== Met-Lys ==

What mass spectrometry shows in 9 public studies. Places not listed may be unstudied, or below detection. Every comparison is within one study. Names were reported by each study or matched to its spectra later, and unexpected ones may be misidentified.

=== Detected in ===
* feces (Mus musculus) [2 studies]
* liver (Eleutheronema tetradactylum) [1 study]
* brain (Eleutheronema tetradactylum) [1 study]
* hepatopancreas (Macrobrachium rosenbergii) [1 study]
* cecal contents (Mus musculus) [1 study]
* intestinal contents (Mus musculus) [1 study]
* intestinal contents (Mus musculus with Escherichia coli) [1 study]
* gill (Penaeus vannamei) [1 study]

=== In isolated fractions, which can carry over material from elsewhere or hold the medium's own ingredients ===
* cultured cells, culture medium (Rhizopus microsporus) [1 study]

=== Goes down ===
* intestinal Muc2 knockout vs wild type, both with cerulein-induced acute pancreatitis — cecal contents of mice — 4.7x (n=5)